# His-Lys

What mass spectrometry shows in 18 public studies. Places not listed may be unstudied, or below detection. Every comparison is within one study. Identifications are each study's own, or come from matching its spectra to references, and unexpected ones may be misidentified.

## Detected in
- feces (Mus musculus)  4 studies
- feces (Homo sapiens)  3 studies
- jejunal contents (Bos taurus)  1 study
- antler tip mesenchyme (Cervus nippon)  1 study
- hindgut (Cyprinus carpio)  1 study
- hindgut (Cyprinus carpio with Aeromonas hydrophila)  1 study
- AGS cells (Homo sapiens)  1 study
- saliva (Homo sapiens)  1 study
- intestinal contents (Mus musculus)  1 study
- intestine (Mus musculus)  1 study
- liver (Mus musculus)  1 study
- cecal contents (Mus musculus)  1 study
- biceps femoris muscle (Sus scrofa)  1 study

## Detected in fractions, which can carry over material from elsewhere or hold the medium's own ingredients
- cultured cells, culture medium (Gordonia sp. HAEJ-1)  1 study
- cultured cells, culture medium (Leucobacter sp. HA-1 with Gordonia sp. HAEJ-1)  1 study
- cultured cells, culture medium (Saccharomyces cerevisiae)  1 study
- cultured cells, culture medium (Saccharomyces cerevisiae with Weissella confusa)  1 study
- cultured cells, culture medium (Weissella confusa)  1 study